# BMP 18:1_18:1

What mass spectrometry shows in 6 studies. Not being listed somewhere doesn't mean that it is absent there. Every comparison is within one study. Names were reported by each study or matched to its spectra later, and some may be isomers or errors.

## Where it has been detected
- liver (Mus musculus); 2 studies
- colorectal tumor (Homo sapiens); 1 study
- bone marrow-derived osteoclasts (Mus musculus); 1 study
- spleen B cells (Mus musculus); 1 study
- hepatocytes (Mus musculus); 1 study
- kidney (Mus musculus); 1 study

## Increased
- osteoclasts differentiated with RANKL from mouse bone marrow-derived macrophages; Darapladib vs no inhibitor, both during 5 days of RANKL-induced osteoclast differentiation: 2.5x (n=5)
- kidneys of 8-month-old female C57BL/6J mice; high-fat diet vs normal control chow: 7.2x (n=3)
- liver of male ICR mice; high-fat diet vs control diet: 2.7x (n=6)